gamma-Glu-Tyr

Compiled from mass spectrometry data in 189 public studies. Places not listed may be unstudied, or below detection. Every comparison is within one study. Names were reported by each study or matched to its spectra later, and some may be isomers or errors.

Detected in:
  blood serum (Mus musculus); 22 studies
  blood serum (Homo sapiens); 20 studies
  blood plasma (Homo sapiens); 19 studies
  feces (Homo sapiens); 7 studies
  liver (Mus musculus); 7 studies
  feces (Mus musculus); 7 studies
  cecal contents (Mus musculus); 6 studies
  blood plasma (Mus musculus); 6 studies
  blood serum (Rattus norvegicus); 6 studies
  urine (Homo sapiens); 5 studies
  colon contents (Mus musculus); 4 studies
  intestinal contents (Mus musculus); 4 studies
  blood serum (Bos taurus); 3 studies
  brain (Mus musculus); 3 studies
  feces (Rattus norvegicus); 3 studies
  feces (Bos taurus); 2 studies
  blood plasma (Bos taurus); 2 studies
  rectal contents (Bos taurus); 2 studies
  saliva (Homo sapiens); 2 studies
  seminal plasma (Homo sapiens); 2 studies
  placenta (Mus musculus); 2 studies
  blood serum (Sus scrofa); 2 studies
  intestinal contents (Acrossocheilus fasciatus); 1 study
  skin (Ahaetulla prasina); 1 study
  jejunal contents (Anas platyrhynchos); 1 study
  hindgut (Apis mellifera); 1 study
  whole plant (Arabidopsis thaliana); 1 study
  mycelium (Aspergillus fumigatus); 1 study
  polyp (Aurelia coerulea); 1 study
  polyp (Aurelia coerulea with Bacillus paramycoides); 1 study
  fruiting body (Auricularia heimuer); 1 study
  taproot (Beta vulgaris); 1 study
  brain (Bombus terrestris); 1 study
  liver (Bos taurus); 1 study
  MDBK cells (Bos taurus); 1 study
  colostrum (Bos taurus); 1 study
  blood plasma (Canis lupus familiaris); 1 study
  blood serum (Capra hircus); 1 study
  ovary (Capra hircus); 1 study
  uterus (Capra hircus); 1 study
  leaf (Chimonobambusa quadrangularis); 1 study
  plant-based burger (Cicer arietinum with Beta vulgaris with Daucus carota with Allium cepa with Allium sativum with Avena sativa with Manihot esculenta); 1 study
  intestine (Danio rerio); 1 study
  blood serum (Felis catus); 1 study
  blood plasma (Gallus gallus); 1 study
  blood plasma (Gallus gallus with Mycoplasma synoviae); 1 study
  cecum (Gallus gallus); 1 study
  tuber (Gastrodia elata with Heyndrickxia coagulans); 1 study
  cultured cells (Hannaella zeae); 1 study
  HEK293 cells (Homo sapiens); 1 study
  liver (Homo sapiens); 1 study
  colorectal tumor (Homo sapiens); 1 study
  bronchoalveolar lavage fluid (Homo sapiens); 1 study
  colostrum (Homo sapiens); 1 study
  platelets (Homo sapiens); 1 study
  gastric cancer cell lines (Homo sapiens); 1 study
  colon (Homo sapiens); 1 study
  skin (Homo sapiens); 1 study
  patient-derived xenograft tumor (Homo sapiens with Mus musculus); 1 study
  MCF-7 cells (Homo sapiens); 1 study
  MDA-MB-231 cells (Homo sapiens); 1 study
  glioblastoma xenograft (Homo sapiens with Mus musculus); 1 study
  ISE6 cells (Ixodes scapularis); 1 study
  ISE6 cells (Ixodes scapularis with Anaplasma phagocytophilum); 1 study
  ISE6 cells (Ixodes scapularis with Borrelia burgdorferi); 1 study
  ISE6 cells (Ixodes scapularis with Rickettsia buchneri); 1 study
  seed (Medicago truncatula); 1 study
  stomach (Mus musculus); 1 study
  tumor-associated macrophages (Mus musculus); 1 study
  oral squamous cell carcinoma (Mus musculus); 1 study
  femur (Mus musculus); 1 study
  colon (Mus musculus); 1 study
  intestine (Mus musculus); 1 study
  colorectal tumor (Mus musculus); 1 study
  colonic contents (Mus musculus); 1 study
  intestinal contents (Mus musculus with Escherichia coli); 1 study
  kidney (Mus musculus); 1 study
  prostate (Mus musculus); 1 study
  fetal serum (Mus musculus); 1 study
  striatum (Mus musculus); 1 study
  liver (Oncorhynchus mykiss); 1 study
  abdominal aorta (Oryctolagus cuniculus); 1 study
  feces (Ovis aries); 1 study
  blood serum (Ovis aries); 1 study
  rhizome (Paris fargesii); 1 study
  rhizome (Paris forrestii); 1 study
  rhizome (Paris polyphylla); 1 study
  rhizome (Paris polyphylla var. yunnanensis); 1 study
  mycelium (Penicillium italicum); 1 study
  cultured cells (Raphidocelis subcapitata); 1 study
  blood plasma (Rattus norvegicus); 1 study
  cecal content (Rattus norvegicus); 1 study
  liver (Rattus norvegicus); 1 study
  lung (Rattus norvegicus); 1 study
  kidney (Rattus norvegicus); 1 study
  intestinal contents (Rattus norvegicus); 1 study
  liver (Silurus meridionalis); 1 study
  intestinal contents (Siniperca chuatsi); 1 study
  shoot (Solanum tuberosum); 1 study
  blood plasma (Sus scrofa); 1 study
  feces (Sus scrofa); 1 study
  biceps femoris muscle (Sus scrofa); 1 study
  ileum (Sus scrofa); 1 study
  compost (microbial community with Agaricus bisporus); 1 study

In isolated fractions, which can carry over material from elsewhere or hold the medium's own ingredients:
  gastric cancer organoids, culture medium (Homo sapiens); 1 study
  Caco-2 cells, culture medium (Homo sapiens); 1 study
  hepatocytes, culture medium (Homo sapiens); 1 study
  cultured cells, culture medium (Saccharomyces cerevisiae); 1 study
  cultured cells, culture medium (Saccharomyces cerevisiae with Weissella confusa); 1 study
  cultured cells, culture medium (Weissella confusa); 1 study

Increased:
  serum of C57BL/6 mice; cholecystectomy vs sham operation, 6 weeks after surgery: 3.2× (n=6)
  serum of male Sprague-Dawley rats; high humidity (28 days) vs standard humidity: 1.6× (n=6)
  cultured cells of the green microalga Raphidocelis subcapitata; sertraline 1960 µg/L (24 h) vs DMSO solvent control: 2× (n=5)
  cultured cells of the green microalga Raphidocelis subcapitata; sertraline 4900 µg/L (24 h) vs DMSO solvent control: 10× (n=4)
  liver of C57BL/6 mice; postnatal day 56 vs postnatal day 21, vehicle-treated: 1.9× (n=6)
  seminal plasma of men; gonadotropin-treated idiopathic hypogonadotropic hypogonadism vs healthy: 1.9× (n=13)

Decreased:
  blood serum of LPS-treated mice; high-fat diet vs normal diet, both with LPS: 2.7× (n=6)
  blood serum of Holstein dairy cattle; lactating cows vs heifers, both under normal conditions: 1.5× (n=6)
  brain of mouse embryos in late gestation; embryonic day 19.5 vs 15.5: 1.9× (n=6)
  cultured cells of the green microalga Raphidocelis subcapitata; sertraline 314 µg/L (24 h) vs DMSO solvent control: 1.5× (n=5)
  cultured cells of the green microalga Raphidocelis subcapitata; sertraline 784 µg/L (24 h) vs DMSO solvent control: 1.5× (n=5)
  stool of human infants vs stool of postpartum mothers; infants vs their mothers, 3 months postpartum: 6.1× (n=41)
  feces of female C57BL/6J mice; antibiotic treatment vs untreated: 2.1× (n=8)
  skin biopsies from the lower leg of older human adults; acute wound edge day 1 vs unwounded skin: 3.1× (n=13)
  skin biopsies from the lower leg of older human adults; acute wound edge day 7 vs unwounded skin: 3.2× (n=13)
  skin biopsies from the lower leg of older human adults; chronic venous ulcer edge vs unwounded skin: 2.1× (n=9)